Title: Medium- and long-chain fatty acids in medium conditioned by mouse cancer-associated adipocytes without Zeb1 induction

Mouse 3T3-derived adipocytes carrying a tetracycline-inducible Zeb1 construct were co-cultured for six days with EO771 mouse breast cancer cells, which turns them into cancer-associated adipocytes. In this control condition, Zeb1 was not induced. After the cancer cells were removed, the adipocytes were kept for two more days in low-glucose medium with 2% fetal bovine serum, and that medium was collected. Its fatty acids were converted to methyl esters and quantified against standard curves by targeted GC-MS.

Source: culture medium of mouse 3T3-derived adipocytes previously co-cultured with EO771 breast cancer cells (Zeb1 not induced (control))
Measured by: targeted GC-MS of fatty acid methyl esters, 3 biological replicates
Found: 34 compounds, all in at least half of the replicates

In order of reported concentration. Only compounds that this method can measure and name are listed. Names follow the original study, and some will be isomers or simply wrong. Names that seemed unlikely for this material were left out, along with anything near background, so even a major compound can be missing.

Methyl palmitate
Methyl stearate
Methyl oleate
Methyl linoleate
Methyl palmitoleate
Methyl dihomo-gamma-linolenate
Methyl arachidonate
Methyl linolenate
Methyl myristate
Methyl docosapentaenoate
Methyl erucate
Methyl docosahexaenoate
Methyl eicosapentaenoate
Methyl heptadecanoate
Methyl 10Z-heptadecenoate
Methyl pentadecanoate
Methyl nervonate
Methyl myristoleate
Methyl 13Z,16Z-docosadienoate
Methyl 11Z,14Z-eicosadienoate
Methyl arachidate
Methyl 11Z-eicosenoate
Methyl docosatetraenoate
Methyl 11Z,14Z,17Z-eicosatrienoate
Methyl elaidate
Methyl behenate
Methyl gamma-linolenate
Methyl tetracosanoate
Methyl dodecanoate
Methyl octanoate
Methyl heneicosanoate
Methyl tridecanoate
Methyl decanoate
Methyl tricosanoate

Palmitate, stearate and oleate lead the list, followed by linoleate and palmitoleate, the usual major fatty acids of stored triglyceride and membrane lipid. The medium contained fetal bovine serum, so part of each fatty acid comes from serum lipids and not only from release by the adipocytes.